Title: Protein abundance in young siliques of Arabidopsis thaliana [1-360 of 14794]

Siliques are the elongated seed pods of Arabidopsis. Young stage 3 siliques were collected from Col-0 plants grown under continuous light, so the sample contains the green pod wall together with developing seeds. Proteins were measured by label-free mass spectrometry and ranked by estimated molar abundance.

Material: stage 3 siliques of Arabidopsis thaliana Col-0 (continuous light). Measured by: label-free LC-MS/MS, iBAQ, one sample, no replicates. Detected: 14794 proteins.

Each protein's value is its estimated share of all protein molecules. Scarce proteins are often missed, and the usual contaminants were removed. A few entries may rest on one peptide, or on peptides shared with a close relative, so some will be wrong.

rbcL (Ribulose bisphosphate carboxylase large chain): 0.81%; VSP1 (Vegetative storage protein 1): 0.63%; At1g07660 (Histone H4): 0.58%; TUBB3: 0.46%; A1: 0.46%; RPS17B (Small ribosomal subunit protein eS17y): 0.43%; RBCS-2B (Ribulose bisphosphate carboxylase small subunit 2B, chloroplastic): 0.42%; RPS8A (Small ribosomal subunit protein eS8z): 0.41%; TUBA4: 0.39%; APX1 (L-ascorbate peroxidase 1, cytosolic): 0.38%; MLP423 (MLP-like protein 423): 0.35%; LTP1 (Non-specific lipid-transfer protein 1): 0.34%; CYP18-4 (Peptidyl-prolyl cis-trans isomerase CYP18-4): 0.33%; RPL23AB (Large ribosomal subunit protein uL23y): 0.33%; BGLU18 (Beta-D-glucopyranosyl abscisate beta-glucosidase): 0.33%; FLR1 (Leucine-rich repeat protein FLOR 1): 0.32%; RPS24B (Small ribosomal subunit protein eS24y): 0.32%; RPS13B (Small ribosomal subunit protein uS15y): 0.32%; RPL9B (Large ribosomal subunit protein uL6z/uL6y): 0.31%; TGG2 (Myrosinase 2): 0.31%; RPL6B (Large ribosomal subunit protein eL6y): 0.3%; LTP3 (Non-specific lipid-transfer protein 3): 0.29%; LTP4 (Non-specific lipid-transfer protein 4): 0.28%; RPL30C (Large ribosomal subunit protein eL30x): 0.28%; ACT7 (Actin-7): 0.27%.
RPL18C (Large ribosomal subunit protein eL18x): 0.27%; At1g52740 (Probable histone H2A variant 3): 0.27%; RPL18AB (Large ribosomal subunit protein eL20y): 0.27%; RPS20A (Small ribosomal subunit protein uS10z/uS10x): 0.27%; RPL5A (Large ribosomal subunit protein uL18z): 0.26%; GAPC1 (Glyceraldehyde-3-phosphate dehydrogenase GAPC1, cytosolic): 0.26%; MS1 (5-methyltetrahydropteroyltriglutamate--homocysteine methyltransferase 1): 0.26%; RPL14B (Large ribosomal subunit protein eL14y): 0.26%; RPL26A (Large ribosomal subunit protein uL24z): 0.26%; SAHH1 (Adenosylhomocysteinase 1): 0.25%; HSP70-1 (Heat shock 70 kDa protein 1): 0.25%; psbB (Photosystem II CP47 reaction center protein): 0.25%; RPL7AB (Large ribosomal subunit protein eL8y): 0.25%; RCA (Ribulose bisphosphate carboxylase/oxygenase activase, chloroplastic): 0.25%; RPSaA (Small ribosomal subunit protein uS2z): 0.25%; At4g23670 (Bet v I/Major latex protein domain-containing protein): 0.25%; RPL27AB (Large ribosomal subunit protein uL15y): 0.24%; atpB (ATP synthase subunit beta, chloroplastic): 0.24%; LOS1 (Elongation factor 2): 0.24%; RPS4B (Small ribosomal subunit protein eS4y): 0.24%; At3g62290 (AT3G62290 protein): 0.23%; TCTP1 (Translationally-controlled tumor protein 1): 0.23%; TIP1-1 (Aquaporin TIP1-1): 0.23%; HTR2 (Histone H3.1): 0.23%; LHCB1.1: 0.22%.
RPS6B (Small ribosomal subunit protein eS6y): 0.22%; At2g28790 (Pathogenesis-related thaumatin superfamily protein): 0.22%; RPL23A (Large ribosomal subunit protein uL14x/uL14z/uL14y): 0.22%; RPS15A (Small ribosomal subunit protein uS19u): 0.22%; RPL8C (Large ribosomal subunit protein uL2x): 0.22%; RPS9B (Small ribosomal subunit protein uS4z): 0.22%; RPL32A (Large ribosomal subunit protein eL32z): 0.22%; At5g19510 (Elongation factor 1-beta 2): 0.22%; ADK1 (Adenosine kinase 1): 0.21%; At5g08690 (ATP synthase subunit beta-2, mitochondrial): 0.21%; RPL7B (Large ribosomal subunit protein uL30y): 0.21%; RPL15A (Large ribosomal subunit protein eL15z): 0.21%; METK3 (S-adenosylmethionine synthase 3): 0.21%; RPL13B (Large ribosomal subunit protein eL13z): 0.21%; BIP2 (Heat shock 70 kDa protein BIP2): 0.2%; RPL37AC (Large ribosomal subunit protein eL43y): 0.2%; HSP90-2 (Heat shock protein 90-2): 0.2%; RPS26B (Small ribosomal subunit protein eS26z): 0.2%; RPS30A (Small ribosomal subunit protein eS30z/eS30y/eS30x): 0.19%; ENO2 (Bifunctional enolase 2/transcriptional activator): 0.19%; CAD9 (Probable cinnamyl alcohol dehydrogenase 9): 0.19%; PRXIIB (Peroxiredoxin-2B): 0.19%; RPS28A (Small ribosomal subunit protein eS28z/eS28y): 0.19%; RPL17B (Large ribosomal subunit protein uL22y): 0.19%; RPL35A (Large ribosomal subunit protein uL29z): 0.19%.
RPP2C (Large ribosomal subunit protein P2x): 0.19%; RPS14C (Small ribosomal subunit protein uS11x): 0.19%; psbC (Photosystem II CP43 reaction center protein): 0.18%; CYP19-1 (Peptidyl-prolyl cis-trans isomerase CYP19-1): 0.18%; RPS7C (Small ribosomal subunit protein eS7x): 0.18%; RPS11A (Small ribosomal subunit protein uS17z): 0.18%; DHAR1 (Glutathione S-transferase DHAR1, mitochondrial): 0.18%; PSBQ1 (Oxygen-evolving enhancer protein 3-1, chloroplastic): 0.18%; DRT112 (Plastocyanin major isoform, chloroplastic): 0.18%; RUB1 (Ubiquitin-NEDD8-like protein RUB1): 0.18%; RPL36C (Large ribosomal subunit protein eL36x): 0.18%; H2B (Histone H2B.6): 0.18%; RPS27AB (Ubiquitin-ribosomal protein eS31y fusion protein): 0.17%; LHCB5 (Chlorophyll a-b binding protein CP26, chloroplastic): 0.17%; psbD (Photosystem II D2 protein): 0.17%; TIP1-2 (Aquaporin TIP1-2): 0.17%; RPL11B (Large ribosomal subunit protein uL5y/uL5x/uL5w): 0.17%; PDF2.2 (Defensin-like protein 2): 0.17%; psbA (Photosystem II protein D1): 0.17%; CYP18-3 (Peptidyl-prolyl cis-trans isomerase CYP18-3): 0.16%; At1g30230 (Elongation factor 1-delta 1): 0.16%; RPS18A (Small ribosomal subunit protein uS13z/uS13y/uS13x): 0.16%; RPS16A (Small ribosomal subunit protein uS9z): 0.16%; LHCA3 (Photosystem I chlorophyll a/b-binding protein 3-1, chloroplastic): 0.16%; F-ATMBP (Myrosinase-binding protein 2): 0.16%.
TGG1 (Myrosinase 1): 0.16%; ARP1 (Large ribosomal subunit protein uL3z): 0.16%; RPP2A (Large ribosomal subunit protein P2z): 0.16%; METK4 (S-adenosylmethionine synthase 4): 0.16%; PSBP1 (Oxygen-evolving enhancer protein 2-1, chloroplastic): 0.15%; RPS3B (Small ribosomal subunit protein uS3y): 0.15%; FLA8 (Fasciclin-like arabinogalactan protein 8): 0.15%; ELF5A-2 (Eukaryotic translation initiation factor 5A-2): 0.15%; VHA-c3: 0.15%; PSBO1 (Oxygen-evolving enhancer protein 1-1, chloroplastic): 0.15%; At1g53240 (Malate dehydrogenase 1, mitochondrial): 0.15%; RPL27B (Large ribosomal subunit protein eL27y): 0.15%; RPS2C (Small ribosomal subunit protein uS5x): 0.15%; RPL4D (Large ribosomal subunit protein uL4y): 0.15%; RPP0B (Large ribosomal subunit protein uL10y): 0.14%; psaD1 (Photosystem I reaction center subunit II-1, chloroplastic): 0.14%; RPS10C (Small ribosomal subunit protein eS10x): 0.14%; MDH1 (Malate dehydrogenase 1, cytoplasmic): 0.14%; RBG7 (Glycine-rich RNA-binding protein 7): 0.14%; psaC (Photosystem I iron-sulfur center): 0.14%; RPL28A (Large ribosomal subunit protein eL28z): 0.14%; JAL35 (Jacalin-related lectin 35): 0.14%; At1g57720 (Probable elongation factor 1-gamma 2): 0.13%; TKL-1 (Transketolase-1, chloroplastic): 0.13%; RPS5A (Small ribosomal subunit protein uS7z): 0.13%.
CPN10 (10 kDa chaperonin, mitochondrial): 0.13%; FBA8 (Fructose-bisphosphate aldolase 8, cytosolic): 0.13%; TUFA (Elongation factor Tu, chloroplastic): 0.13%; CPN60B1 (Chaperonin 60 subunit beta 1, chloroplastic): 0.13%; CPN60A1 (Chaperonin 60 subunit alpha 1, chloroplastic): 0.13%; At3g07230 (Wound-induced basic protein): 0.12%; VSP2 (Vegetative storage protein 2): 0.12%; RAN1 (GTP-binding nuclear protein Ran-1): 0.12%; AAC1 (ADP,ATP carrier protein 1, mitochondrial): 0.12%; PGK1 (Phosphoglycerate kinase 1, chloroplastic): 0.12%; atpA (ATP synthase subunit alpha, chloroplastic): 0.12%; RPL21A (Large ribosomal subunit protein eL21z/eL21y): 0.12%; GILT (Gamma-interferon-responsive lysosomal thiol protein): 0.12%; CSD1 (Superoxide dismutase [Cu-Zn] 1): 0.12%; RACK1A (Small ribosomal subunit protein RACK1z): 0.12%; At2g07698 (ATP synthase subunit alpha, mitochondrial): 0.12%; RPP3B (Large ribosomal subunit protein P3y): 0.12%; PSAF (Photosystem I reaction center subunit III, chloroplastic): 0.12%; CRT2 (Calreticulin-2): 0.12%; RPS3AB (Small ribosomal subunit protein eS1y): 0.12%; PGL5 (Probable 6-phosphogluconolactonase 5): 0.12%; RPL10C (Large ribosomal subunit protein uL16x): 0.12%; RPS15AA (Small ribosomal subunit protein uS8z/uS8w): 0.12%; VDAC1 (Mitochondrial outer membrane protein porin 1): 0.12%; CPN20 (20 kDa chaperonin, chloroplastic): 0.12%.
P23-1 (Co-chaperone protein p23-1): 0.12%; RBCS-1A (Ribulose bisphosphate carboxylase small subunit 1A, chloroplastic): 0.12%; CICDH (Cytosolic isocitrate dehydrogenase [NADP]): 0.11%; NDK1 (Nucleoside diphosphate kinase 1): 0.11%; RPL10AA (Large ribosomal subunit protein uL1z): 0.11%; RPS24A (Small ribosomal subunit protein eS24z): 0.11%; GAPA1 (Glyceraldehyde-3-phosphate dehydrogenase GAPA1, chloroplastic): 0.11%; CLPC1 (Chaperone protein ClpC1, chloroplastic): 0.11%; FBA2 (Fructose-bisphosphate aldolase 2, chloroplastic): 0.11%; HSP90-7 (Endoplasmin homolog): 0.11%; RPS25B (Small ribosomal subunit protein eS25y): 0.11%; UBC10 (Ubiquitin-conjugating enzyme E2 10): 0.11%; CTIMC (Triosephosphate isomerase, cytosolic): 0.1%; TRX3 (Thioredoxin H3): 0.1%; At5g48480 (Uncharacterized protein At5g48480): 0.1%; RPL12B (Large ribosomal subunit protein uL11y): 0.1%; At5g07030 (Peptidase A1 domain-containing protein): 0.1%; psaA (Photosystem I P700 chlorophyll a apoprotein A1): 0.1%; psbH (Photosystem II reaction center protein H): 0.1%; RPS19A (Small ribosomal subunit protein eS19z): 0.1%; PDIL2-1 (Protein disulfide-isomerase like 2-1): 0.1%; LTP6 (Non-specific lipid-transfer protein 6): 0.1%; At1g56100 (Plant invertase/pectin methylesterase inhibitor superfamily protein): 0.1%; EIF4A1 (Eukaryotic initiation factor 4A-1): 0.1%; RPL13AA (Large ribosomal subunit protein uL13z): 0.1%.
GLN1-3 (Glutamine synthetase cytosolic isozyme 1-3): 0.1%; At3g08030 (Uncharacterized protein At3g08030): 0.099%; RPS27D (Small ribosomal subunit protein eS27w): 0.098%; SHM4 (Serine hydroxymethyltransferase 4): 0.098%; CRT1 (Calreticulin-1): 0.098%; At5g22580 (Stress-response A/B barrel domain-containing protein At5g22580): 0.097%; VDAC3 (Mitochondrial outer membrane protein porin 3): 0.097%; At4g10480 (Nascent polypeptide-associated complex subunit alpha-like protein 4): 0.096%; At2g20490 (H/ACA ribonucleoprotein complex subunit 3-like protein): 0.096%; At5g11200 (RNA helicase): 0.095%; GAPB (Glyceraldehyde-3-phosphate dehydrogenase GAPB, chloroplastic): 0.095%; BTF3 (Basic transcription factor 3): 0.094%; MSD1 (Superoxide dismutase [Mn] 1, mitochondrial): 0.094%; At1g32060 (Phosphoribulokinase, chloroplastic): 0.093%; FKBP12 (Peptidyl-prolyl cis-trans isomerase FKBP12): 0.093%; LHCB6: 0.093%; PIP1-2 (Aquaporin PIP1-2): 0.092%; RPS28C (Small ribosomal subunit protein eS28x): 0.092%; At1g09310 (T31J12.3 protein): 0.092%; VHA-B1 (V-type proton ATPase subunit B1): 0.091%; AGP31 (Non-classical arabinogalactan protein 31): 0.091%; GLN2 (Glutamine synthetase, chloroplastic/mitochondrial): 0.091%; CNX1 (Calnexin homolog 1): 0.09%; RPL34C (Large ribosomal subunit protein eL34x): 0.09%; RPL30B (Large ribosomal subunit protein eL30y): 0.089%.
RPS23B (Small ribosomal subunit protein uS12y): 0.089%; PDF2.3 (Defensin-like protein 1): 0.088%; PDIL1-1 (Protein disulfide isomerase-like 1-1): 0.088%; VHA-A (V-type proton ATPase catalytic subunit A): 0.087%; CDC48A (Cell division control protein 48 homolog A): 0.087%; RPS11C (Small ribosomal subunit protein uS17x): 0.087%; ADH2 (Alcohol dehydrogenase class-3): 0.087%; RPL36A (Large ribosomal subunit protein eL36z): 0.087%; PSBQ2 (Oxygen-evolving enhancer protein 3-2, chloroplastic): 0.086%; petA (Cytochrome f): 0.086%; At1g73230 (Nascent polypeptide-associated complex subunit beta): 0.086%; GDCST (Aminomethyltransferase, mitochondrial): 0.085%; PIP2-7 (Aquaporin PIP2-7): 0.085%; RPS25E (Small ribosomal subunit protein eS25w): 0.085%; RPS14A (Small ribosomal subunit protein uS11z): 0.085%; PGK3 (Phosphoglycerate kinase 3, cytosolic): 0.085%; AVP1 (Pyrophosphate-energized vacuolar membrane proton pump 1): 0.085%; SUMO1 (Small ubiquitin-related modifier 1): 0.084%; TIM (Triosephosphate isomerase, chloroplastic): 0.084%; THI1 (Thiamine thiazole synthase, chloroplastic): 0.084%; GER3 (Germin-like protein subfamily 3 member 3): 0.083%; CHS (Chalcone synthase): 0.082%; CPN60 (Chaperonin CPN60, mitochondrial): 0.082%; AT5G47350: 0.082%; ENODL15 (Early nodulin-like protein 15): 0.082%.
LHCB4.2 (Chlorophyll a-b binding protein CP29.2, chloroplastic): 0.082%; At4g30010 (AT4g30010/F6G3_40): 0.081%; GLX1 (Lactoylglutathione lyase GLX1): 0.08%; PLDALPHA1 (Phospholipase D alpha 1): 0.079%; RGP2 (UDP-arabinopyranose mutase 2): 0.079%; At3g52300 (ATP synthase subunit d, mitochondrial): 0.078%; BAM5 (Beta-amylase 5): 0.077%; GRF4 (14-3-3-like protein GF14 phi): 0.077%; PSAL (Photosystem I reaction center subunit XI, chloroplastic): 0.077%; At3g12390 (Nascent polypeptide-associated complex subunit alpha-like protein 1): 0.077%; VHA-G1 (V-type proton ATPase subunit G1): 0.077%; ARPN (Basic blue protein): 0.077%; BAS1 (2-Cys peroxiredoxin BAS1, chloroplastic): 0.076%; MPT3 (Mitochondrial phosphate carrier protein 3, mitochondrial): 0.076%; psaB (Photosystem I P700 chlorophyll a apoprotein A2): 0.076%; ACT2 (Actin-2): 0.076%; PRXQ (Peroxiredoxin Q, chloroplastic): 0.075%; RPL38A (Large ribosomal subunit protein eL38z/eL38y): 0.074%; RPL28C (Large ribosomal subunit protein eL28y): 0.074%; At2g21870 (Probable ATP synthase 24 kDa subunit, mitochondrial): 0.074%; GLDP1 (Glycine dehydrogenase (decarboxylating) 1, mitochondrial): 0.074%; DCR (BAHD acyltransferase DCR): 0.073%; VHA-E1 (V-type proton ATPase subunit E1): 0.073%; MTHFR1 (Methylenetetrahydrofolate reductase (NADH) 1): 0.073%; HSP70-6 (Heat shock 70 kDa protein 6, chloroplastic): 0.072%.
BAN (Anthocyanidin reductase): 0.072%; At1g15270 (Uncharacterized protein At1g15270): 0.072%; TIF3I1 (Eukaryotic translation initiation factor 3 subunit I): 0.071%; RPL32B (Large ribosomal subunit protein eL32y): 0.071%; At2g31390 (Probable fructokinase-1): 0.071%; GGAT1 (Glutamate--glyoxylate aminotransferase 1): 0.071%; rps4 (Small ribosomal subunit protein uS4c): 0.07%; At3g58610 (Ketol-acid reductoisomerase, chloroplastic): 0.07%; SAM2 (S-adenosylmethionine synthase 2): 0.07%; DGR2 (Protein DUF642 L-GALACTONO-1,4-LACTONE-RESPONSIVE GENE 2): 0.07%; RPS7A (Small ribosomal subunit protein eS7z): 0.07%; AKR2B (Ankyrin repeat domain-containing protein 2B): 0.07%; petC (Cytochrome b6-f complex iron-sulfur subunit, chloroplastic): 0.069%; SHM1 (Serine hydroxymethyltransferase 1, mitochondrial): 0.069%; LFNR1 (Ferredoxin--NADP reductase, leaf isozyme 1, chloroplastic): 0.069%; IPS1 (Inositol-3-phosphate synthase isozyme 1): 0.069%; PRF2 (Profilin-2): 0.068%; VDAC2 (Mitochondrial outer membrane protein porin 2): 0.068%; GRXC2 (Glutaredoxin-C2): 0.068%; RPL6A (Large ribosomal subunit protein eL6z): 0.068%; LAP1 (Leucine aminopeptidase 1): 0.068%; FIB1 (rRNA 2'-O-methyltransferase fibrillarin 1): 0.068%; PSBS (Photosystem II 22 kDa protein, chloroplastic): 0.068%; At4g00585 (Transmembrane protein): 0.068%; RPL22B (Large ribosomal subunit protein eL22z): 0.067%.
MPPalpha1 (Probable mitochondrial-processing peptidase subunit alpha-1, mitochondrial): 0.067%; EBP1 (ERBB-3 BINDING PROTEIN 1): 0.067%; SMD1B (Small nuclear ribonucleoprotein SmD1b): 0.067%; psbE (Cytochrome b559 subunit alpha): 0.067%; CP31A (31 kDa ribonucleoprotein, chloroplastic): 0.067%; FLA1 (Fasciclin-like arabinogalactan protein 1): 0.066%; GRF10 (14-3-3-like protein GF14 epsilon): 0.066%; MLP28 (MLP-like protein 28): 0.066%; CAT3 (Catalase-3): 0.066%; At1g56580 ((thale cress) hypothetical protein): 0.066%; RPS27B (Small ribosomal subunit protein eS27y): 0.066%; LACS4 (Long chain acyl-CoA synthetase 4): 0.065%; RPT6A (26S proteasome regulatory subunit 8 homolog A): 0.065%; COX6B-1 (Cytochrome c oxidase subunit 6b-1): 0.065%; GAMMACA2 (Gamma carbonic anhydrase 2, mitochondrial): 0.065%; GLP1 (Germin-like protein subfamily 3 member 1): 0.065%; CSD2 (Superoxide dismutase [Cu-Zn] 2, chloroplastic): 0.065%; RPS10B (Small ribosomal subunit protein eS10y): 0.065%; RPL7C (Large ribosomal subunit protein uL30x): 0.064%; CHLP (Geranylgeranyl diphosphate reductase, chloroplastic): 0.064%; CBR1 (NADH--cytochrome b5 reductase 1): 0.064%; GDH3 (Glycine cleavage system H protein 3, mitochondrial): 0.064%; At3g20820 (Leucine-rich repeat-containing N-terminal plant-type domain-containing protein): 0.064%; GSA2 (Glutamate-1-semialdehyde 2,1-aminomutase 2, chloroplastic): 0.063%; CYP20-3 (Peptidyl-prolyl cis-trans isomerase CYP20-3, chloroplastic): 0.063%.
At5g52840 (Probable NADH dehydrogenase [ubiquinone] 1 alpha subcomplex subunit 5, mitochondrial): 0.063%; CYTC-1 (Cytochrome c-1): 0.062%; At1g51060 (Probable histone H2A.1): 0.062%; PRF1 (Profilin-1): 0.062%; MPPbeta (Probable mitochondrial-processing peptidase subunit beta, mitochondrial): 0.062%; PED1 (3-ketoacyl-CoA thiolase 2, peroxisomal): 0.062%; rpl16 (Large ribosomal subunit protein uL16c): 0.061%; YchF1 (Obg-like ATPase 1): 0.061%; XYL1 (Alpha-xylosidase 1): 0.061%; UGD2 (UDP-glucose 6-dehydrogenase 2): 0.06%; At3g47070 (Uncharacterized protein At3g47070): 0.06%; LHCA1 (Chlorophyll a-b binding protein 6, chloroplastic): 0.06%; TUBB6 (Tubulin beta-6 chain): 0.059%; BXL3 (Beta-D-xylosidase 3): 0.059%; At2g20420 (Succinate--CoA ligase [ADP-forming] subunit beta, mitochondrial): 0.059%; RBG2 (Glycine-rich RNA-binding protein 2, mitochondrial): 0.059%; PCNA (Proliferating cellular nuclear antigen 1): 0.058%; At1g29670 (GDSL esterase/lipase At1g29670): 0.058%; rpl2-A (Large ribosomal subunit protein uL2cz/uL2cy): 0.058%; RPL13AB (Large ribosomal subunit protein uL13y): 0.058%; CYTB5-E (Cytochrome b5 isoform E): 0.058%; SBT1.3 (Subtilisin-like protease SBT1.3): 0.058%; PAB1 (Proteasome subunit alpha type-2-A): 0.058%; GLO1 (Glycolate oxidase 1): 0.058%; LTPG29 (Non-specific lipid transfer protein GPI-anchored 29): 0.058%.
PAB2 (Polyadenylate-binding protein 2): 0.058%; RPL8A (Large ribosomal subunit protein uL2z): 0.057%; atpF (ATP synthase subunit b, chloroplastic): 0.057%; KAT5 (3-ketoacyl-CoA thiolase 5, peroxisomal): 0.057%; LTPG1 (Non-specific lipid transfer protein GPI-anchored 1): 0.057%; MDAR1 (Monodehydroascorbate reductase 1, peroxisomal): 0.057%; DTC (Mitochondrial dicarboxylate/tricarboxylate transporter DTC): 0.057%; At3g55800 (Sedoheptulose-1,7-bisphosphatase, chloroplastic): 0.057%; AIR12 (Auxin-induced in root cultures protein 12): 0.057%; PGM2 (Probable 2,3-bisphosphoglycerate-independent phosphoglycerate mutase 2): 0.057%; PSAN (Photosystem I reaction center subunit N, chloroplastic): 0.056%; DIM (Delta(24)-sterol reductase): 0.056%; At4g15750 ((thale cress) hypothetical protein): 0.056%; At4g23680 (Bet v I/Major latex protein domain-containing protein): 0.056%; rps14 (Small ribosomal subunit protein uS14c): 0.056%; At5g47030 (ATP synthase subunit delta', mitochondrial): 0.056%; At2g30620 (Histone H1.2): 0.056%; DIR6 (Dirigent protein 6): 0.055%; GLN1-2 (Glutamine synthetase cytosolic isozyme 1-2): 0.055%; F3H (Naringenin,2-oxoglutarate 3-dioxygenase): 0.055%; CYP20-1 (Peptidyl-prolyl cis-trans isomerase CYP20-1): 0.055%; ATJ3 (Chaperone protein dnaJ 3): 0.055%; SPDSYN1 (Spermidine synthase 1): 0.055%; AHA1 (ATPase 1, plasma membrane-type): 0.055%; EXPA1 (Expansin-A1): 0.055%.
QCR6-1 (Cytochrome b-c1 complex subunit 6-1, mitochondrial): 0.054%; At3g54400 (Peptidase A1 domain-containing protein): 0.054%; HINT1 (Adenylylsulfatase HINT1): 0.054%; ACLB-2 (ATP-citrate synthase beta chain protein 2): 0.054%; CHC2 (Clathrin heavy chain 2): 0.054%; XYLA (Xylose isomerase): 0.054%; RTNLB1 (Reticulon-like protein B1): 0.054%; PBA1 (Proteasome subunit beta type-6): 0.054%; PIP1-3 (Aquaporin PIP1-3): 0.054%; rps3 (Small ribosomal subunit protein uS3c): 0.054%.

Rubisco large and small subunits and photosystem II proteins point to the photosynthetic pod wall. Many ribosomal proteins, histones and several lipid-transfer proteins reflect actively growing tissue, and the myrosinase TGG2, part of the glucosinolate defence system, is also prominent.